Metabolites in wild-type C57BL/6J mouse liver (positive-ion reverse-phase LC-MS)

Livers from wild-type C57BL/6J mice were perfused with buffer to remove blood, snap-frozen and extracted with cold methanol, acetonitrile and water. The extract was analysed by untargeted reverse-phase LC-MS in positive ion mode. These mice were controls in a study of ACE2-deficient animals.

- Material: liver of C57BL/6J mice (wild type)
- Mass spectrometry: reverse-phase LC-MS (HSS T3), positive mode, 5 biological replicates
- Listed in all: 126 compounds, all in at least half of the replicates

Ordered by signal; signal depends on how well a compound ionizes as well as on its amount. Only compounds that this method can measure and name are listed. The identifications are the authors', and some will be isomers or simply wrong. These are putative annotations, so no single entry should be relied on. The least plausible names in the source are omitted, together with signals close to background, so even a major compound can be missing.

- Glutathione
- Nicotinamide
- LPE 16:0
- LPE 20:4
- Taurocholic acid
- Glutathione disulfide
- LPC 18:1
- Isoleucine
- AMP
- LPE 18:1
- Carnitine
- Adenosine
- Ergothioneine
- Glycerophosphocholine
- SPB 16:0;O2
- Xanthosine
- S-Adenosylhomocysteine
- LPC 20:0
- Ophthalmic acid
- Taurochenodeoxycholic acid
- GMP
- Sphinganine
- LPE 16:1
- LPE 22:5
- S-Lactoylglutathione
- LPC 20:1
- LPE 20:3
- Ornithine
- Adenylosuccinic acid
- LPC 14:0
- Guanosine
- CAR 2:0
- gamma-Glu-Cys
- Trigonelline
- N-Acetylneuraminic acid
- Deoxycarnitine
- gamma-Glu-Glu
- Saccharopine
- Citrulline
- Glu-Val
- Palmitoylethanolamide
- Val-Lys
- 5'-Methylthioadenosine
- LPC P-16:0
- gamma-Glu-Thr
- Riboflavin
- Hexanoylglycine
- CAR 5:0
- CAR 18:2
- Cholic acid
- Stearoyl ethanolamide
- Ser-Ala
- Uracil
- S-Adenosylmethionine
- SDMA
- CAR 16:0
- Tyr-Gly
- Ser-Tyr
- Galactose 1-phosphate
- Val-Leu
- Leu-Phe
- N6,N6,N6-Trimethyllysine
- Glu-Leu
- Val-Phe
- Leu-Gly
- CAR 18:1
- Gly-Pro
- Glycocholic acid
- Ser-Lys
- CAR 4:0
- Val-Gln
- Ser-Phe
- Biliverdin
- Thr-Phe
- Ser-Gln
- Val-Val
- gamma-Glu-Phe
- 7-Methylguanine
- Serine
- Leu-Thr
- Hypotaurine
- Oleoyl ethanolamide
- Guanidoacetic acid
- Arginine
- Tyr-Glu
- Val-Ala
- CAR 6:0
- Leu-Glu
- Tyr-Phe
- Carnosine
- Trp-Gly
- Phosphoethanolamine
- Tyr-Pro
- Thr-Tyr
- Thr-Lys
- Taurolithocholic acid
- Tyr-Lys
- LPE 14:0
- Thr-Leu
- Tyr-Ile
- N1-Acetylspermidine
- Thr-Val
- Trp-Phe
- Val-Tyr
- CDP-ethanolamine
- Cystathionine
- Leu-Tyr
- Deoxyinosine
- Imidazoleacetic acid
- Val-Thr
- Folic acid
- Pyridoxamine 5'-phosphate
- 7-Ketodeoxycholic acid
- Val-Ser
- Val-Met
- N-Acetylglucosamine
- Tyr-Asp
- Ser-Trp
- CAR 16:1
- Trp-Thr
- Glu-Ile
- Trp-Val
- CAR 8:0
- Tyr-Met
- Trp-Pro
- Glycodeoxycholic acid | found in 4 of 5

Glutathione heads the list, with glutathione disulfide, ophthalmic acid, S-lactoylglutathione and gamma-glutamyl peptides also present, consistent with the liver's central role in glutathione synthesis. Taurine-conjugated bile acids such as taurocholic and taurochenodeoxycholic acid are prominent, as expected for mouse liver, alongside carnitine, acylcarnitines and many short dipeptides. Ergothioneine and folic acid come from the diet.